Title: Plasma metabolites at onset of acute graft-versus-host disease versus healthy sibling donors (Homo sapiens)

Plasma from allogeneic hematopoietic stem cell transplant recipients at the onset of acute graft-versus-host disease (GvHD), before corticosteroid treatment, was compared with plasma from healthy HLA-identical sibling donors sampled before stem cell collection. Metabolites were surveyed by untargeted liquid chromatography–tandem mass spectrometry. In GvHD, donor immune cells attack the recipient's gut, skin and liver, and the gut microbiota is often disturbed by antibiotics.

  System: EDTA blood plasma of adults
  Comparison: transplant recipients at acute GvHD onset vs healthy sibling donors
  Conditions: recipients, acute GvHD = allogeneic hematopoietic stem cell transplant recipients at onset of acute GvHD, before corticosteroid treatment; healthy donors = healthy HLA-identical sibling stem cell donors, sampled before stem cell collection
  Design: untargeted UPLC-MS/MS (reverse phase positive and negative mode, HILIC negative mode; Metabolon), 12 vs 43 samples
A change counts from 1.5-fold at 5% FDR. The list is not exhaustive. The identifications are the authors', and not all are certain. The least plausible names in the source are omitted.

Of 665 compounds compared, 101 were higher and 96 lower in “recipients, acute GvHD” than in “healthy donors”.

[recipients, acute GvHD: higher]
compound	factor	consistent replicates
Guanidoacetic acid	27x	10/11
Ursodeoxycholic acid sulfate	20x	9/10
Cysteine-glutathione disulfide	17x	8/8
Tetradecanedioic acid	14x	10/10
Glycocholic acid	12x	11/11
4-Pyridoxic acid	5.4x	7/7
Glycochenodeoxycholic acid sulfate	4.6x	11/12
2-Hydroxypalmitic acid	4x	12/12
Taurocholenate sulfate	3.9x	8/11
Succinic acid	3.6x	10/11
2-Aminophenol sulfate	3.4x	12/12
Methionine sulfoxide	2.9x	12/12
FA 22:5	2.9x	11/12
N6,N6,N6-Trimethyllysine	2.9x	12/12
DG 18:2_18:3	2.9x	11/12
PC 16:1_18:2	2.8x	12/12
3-Methylhistidine	2.7x	12/12
Glycocholenic acid sulfate	2.7x	9/12
Hexanoylglycine	2.6x	10/12
Glutamic acid	2.6x	12/12
Daidzein	2.5x	12/12
FA 19:1	2.5x	11/12
DG 16:1_18:2	2.5x	11/12
Sulfamethoxazole	2.4x	9/11
N2,N2-Dimethylguanosine	2.4x	12/12
5-Methyluridine	2.3x	10/10
CAR 14:1	2.3x	10/12
Theanine	2.3x	10/12
Epiandrosterone sulfate	2.3x	11/12
Glycerol 3-phosphate	2.2x	12/12
Methylguanidine	2.2x	11/12
Nicotinamide	2.2x	11/11
Homostachydrine	2.2x	10/12
Pipecolic acid	2.2x	10/11
Aconitic acid	2.2x	9/11
CAR 6:0	2.1x	10/12
FA 20:3	2.1x	11/12
Cer 18:0;O2/16:0	2.1x	7/9
2-Furoylglycine	2.1x	12/12
FA 22:4	2.1x	10/12
Stearoyl ethanolamide	2.1x	11/12
Hydrochlorothiazide	2x	9/11
Methionine	2x	11/12
N-Acetylserine	2x	11/12
MG 20:3	2x	8/10
Glycerophosphocholine	2x	10/12
DG 18:2_20:4	2x	12/12
Proline	2x	12/12
N2,N5-Diacetylornithine	2x	12/12
SM 18:0;O2/14:0	1.9x	10/12
N-Stearoyltaurine	1.9x	12/12
1-Methylnicotinamide	1.9x	11/12
N-Acetylphenylalanine	1.9x	12/12
16-Hydroxyhexadecanoic acid	1.9x	11/12
DG 18:2_22:6	1.9x	12/12
LPC 16:0	1.9x	8/9
5'-Methylthioadenosine	1.9x	11/12
Heptadecanoic acid	1.8x	10/11
Mead acid	1.8x	11/12
Eicosapentaenoylcholine	1.8x	11/12
FA 14:1	1.8x	10/12
N-Methylproline	1.8x	10/12
Caffeic acid sulfate	1.8x	12/12
DG 16:1_18:1	1.8x	9/12
Oleoyl ethanolamide	1.8x	11/12
Glycodeoxycholic acid	1.8x	10/12
Cytidine	1.8x	11/12
Alanine	1.7x	11/12
PI 16:0_18:1	1.7x	11/12
Docosanedioic acid	1.7x	11/12
N6-Carboxymethyllysine	1.7x	9/10
3-Hydroxycotinine glucuronide	1.7x	8/11
Adenosine	1.7x	11/12
Lauric acid	1.7x	12/12
FA 18:3	1.7x	10/12
N1-Methyl-2-pyridone-5-carboxamide	1.7x	7/7
PC 18:2_20:4	1.7x	10/11
PI 16:0_20:4	1.6x	11/12
Heme	1.6x	10/12
N-Acetylhistidine	1.6x	10/12
PC 18:1_18:2	1.6x	11/12
FA 22:3	1.6x	10/12
Dihomo-linolenoylcholine	1.6x	12/12
Carboxyethyl-GABA	1.6x	7/7
DG 18:1_18:2	1.6x	12/12
5alpha-Androstan-3alpha,17beta-diol monosulfate	1.6x	6/6
DG 30:1	1.6x	10/11
Docosahexaenoylcholine	1.6x	11/12
Acetaminophen	1.6x	10/11
FA 20:2	1.6x	9/12
17-Hydroxypregnenolone sulfate	1.6x	11/12
2,3-Dihydroxyisovaleric acid	1.6x	8/9
Anandamide	1.6x	11/12
3-Hydroxyisovaleric acid	1.5x	11/12
Erythritol	1.5x	11/12
Dodecanedioic acid	1.5x	8/9
N-Acetylglutamic acid	1.5x	6/7
2-Oxoglutaric acid	1.5x	11/12
DG 18:1_18:3	1.5x	12/12
DG 16:0_18:3	1.5x	11/12
Hexanoylglutamine	1.5x	10/12

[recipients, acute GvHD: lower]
molecule	factor	consistent replicates
Oxindole	60x	10/10
3-Methylcatechol sulfate	15x	7/7
3-Hydroxyquinine	14x	8/8
4-Vinylguaiacol sulfate	14x	11/11
CAR 10:1	10x	4/4
CAR 5:0	9.2x	8/8
Trimethylamine N-oxide	8x	11/12
p-Cresol glucuronide	7.8x	12/12
O-Sulfotyrosine	7.6x	9/9
Cetirizine	7x	11/11
Quinine	6.5x	9/11
Dihydrothymine	6.3x	8/9
Sitagliptin	6x	4/4
4-Guanidinobutanoic acid	5.4x	10/10
N-Monomethylarginine	5x	11/12
Fluoxetine	5x	8/8
Deoxycarnitine	5x	12/12
Cholest-4-en-3-one	4.9x	12/12
Histidine	4.9x	12/12
4-Vinylphenol sulfate	4.6x	3/3
3-(3-Hydroxyphenyl)propionic acid sulfate	4.6x	5/7
N-Acetyl-1-methylhistidine	4.5x	9/9
3-Methoxycatechol sulfate	4.5x	11/11
Thiamine	4.5x	10/11
LPE P-18:1	4x	12/12
Paroxetine	3.9x	10/10
Theophylline	3.9x	9/10
Campesterol	3.8x	11/11
Homocitrulline	3.8x	12/12
5alpha-Pregnan-3beta,20beta-diol monosulfate	3.6x	4/5
Equol glucuronide	3.6x	12/12
Dexpanthenol	3.5x	11/12
2-Acetamidophenol sulfate	3.3x	10/12
Hydrocinnamic acid	3.2x	9/10
PC P-16:0/18:1	3.2x	12/12
5-Bromotryptophan	3.2x	9/9
Pregnanediol 3-O-glucuronide	3.2x	10/11
Pristanic acid	3.1x	8/10
PE P-18:1/18:2	3.1x	9/11
PE P-18:0/18:1	3x	12/12
Phenylacetylglutamic acid	3x	5/6
3-(3-Hydroxyphenyl)propanoic acid	2.8x	4/5
Methyl indole-3-acetate	2.8x	8/9
6-Oxopiperidine-2-carboxylic acid	2.7x	7/7
Citric acid	2.7x	12/12
1,3-Dimethyluric acid	2.6x	8/8
PE 18:2_18:2	2.6x	11/12
PC P-16:0/18:2	2.5x	12/12
Cys-Gly	2.5x	6/7
5-Acetylamino-6-formylamino-3-methyluracil	2.5x	7/10
HexCer 18:1;O2/16:0	2.4x	10/12
3-Methylxanthine	2.4x	10/12
LPA 18:2	2.4x	10/12
Gluconic acid	2.4x	3/3
Tartronic acid	2.3x	8/8
Arabinose	2.3x	10/12
Isovalerylglycine	2.3x	11/11
Phenylacetylcarnitine	2.2x	9/12
Guanidinosuccinic acid	2.2x	11/11
Hypoxanthine	2.1x	11/12
PE P-18:0/18:2	2.1x	12/12
Xylose	2.1x	4/5
gamma-Glu-Glu	2.1x	9/12
gamma-CEHC glucuronide	2.1x	8/10
Phenylacetylglycine	2.1x	9/12
2-Hydroxyglutaric acid	2x	11/12
Taurine	1.9x	10/12
PC 18:2_18:3	1.9x	10/12
LPC 18:0	1.9x	11/12
LPE P-18:0	1.9x	8/10
Tramadol	1.9x	11/11
N-Acetylcitrulline	1.8x	11/12
PE P-16:0/18:2	1.8x	12/12
N-Desmethyltramadol	1.8x	10/12
Phytanic acid	1.8x	10/12
PC P-16:0/16:1	1.8x	10/12
7-Methylguanine	1.8x	10/12
PC P-16:0/20:4	1.8x	11/12
Salicyluric acid glucuronide	1.8x	11/12
Indoxyl sulfate	1.7x	8/10
Indoleacetyl glutamine	1.7x	11/12
Pimelic acid	1.7x	9/11
3-Hydroxybutyric acid	1.7x	11/12
Ursodeoxycholic acid	1.7x	11/12
2-Aminobutyric acid	1.6x	11/12
Ectoine	1.6x	10/12
LPA 20:4	1.6x	10/12
FA 22:2	1.6x	10/12
SM 18:1;O2/23:0	1.6x	9/12
Cinnamoylglycine	1.6x	10/12
PE P-18:0/20:4	1.5x	10/12
Lanthionine	1.5x	10/12
Oxypurinol	1.5x	9/12
LPE P-16:0	1.5x	9/12
PE P-16:0/20:4	1.5x	12/12
LPE 18:2	1.5x	11/12

Conjugated and sulfated bile acids are among the largest increases. Plasmalogens and several gut microbial co-metabolites are lower, including oxindole, p-cresol glucuronide, indoxyl sulfate and trimethylamine N-oxide. Differences in medication and diet account for rows such as sulfamethoxazole, hydrochlorothiazide, quinine, cetirizine and sitagliptin.